# Acylcarnitine panel in heart ventricle of young wild-type mice on chow

Heart ventricles from two-month-old wild-type mice fed standard chow were extracted in acetonitrile containing isotope-labelled carnitine standards. Free carnitine and its esters were then measured by targeted LC-MS/MS. Acylcarnitines are formed when fatty acids and some amino-acid breakdown products are attached to carnitine, the carrier that moves them into mitochondria for oxidation. Their levels in tissue reflect how fatty-acid supply compares with mitochondrial oxidation.

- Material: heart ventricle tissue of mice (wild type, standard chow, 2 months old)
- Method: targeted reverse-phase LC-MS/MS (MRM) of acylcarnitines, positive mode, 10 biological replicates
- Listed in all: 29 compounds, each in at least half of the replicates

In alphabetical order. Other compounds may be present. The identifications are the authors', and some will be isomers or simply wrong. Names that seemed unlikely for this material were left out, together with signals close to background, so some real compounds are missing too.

- Adipoylcarnitine
- CAR 10:0
- CAR 12:0
- CAR 12:1
- CAR 14:0
- CAR 14:1
- CAR 14:2
- CAR 16:0
- CAR 16:0;OH
- CAR 16:1
- CAR 18:0
- CAR 18:0;OH
- CAR 18:1
- CAR 18:2
- CAR 18:2;OH
- CAR 20:0
- CAR 20:1
- CAR 20:2
- CAR 2:0
- CAR 3:0
- CAR 4:0
- CAR 5:0
- CAR 6:0
- CAR 8:0
- CAR 8:0;DC
- CAR 8:1
- Carnitine
- Hydroxyhexadecenoylcarnitine
- Hydroxyoctadecenoylcarnitine

The panel runs from acetylcarnitine to C20 species. It includes saturated, unsaturated, hydroxylated and dicarboxylic forms; the hydroxylated and dicarboxylic forms are intermediates of incomplete beta-oxidation or of omega-oxidation.